TG 16:1_16:1_22:6

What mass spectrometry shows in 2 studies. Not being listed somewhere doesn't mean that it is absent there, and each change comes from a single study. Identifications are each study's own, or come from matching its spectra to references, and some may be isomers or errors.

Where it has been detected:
• skin (Mus musculus)  1 study

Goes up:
• ferrostatin-1 plus IKE vs IKE alone (24 h), in human SU-DHL-6 diffuse large B cell lymphoma cells: 2x (n=3)

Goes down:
• 1 µM IKE vs DMSO (24 h), in human SU-DHL-6 diffuse large B cell lymphoma cells: 1.6x (n=3)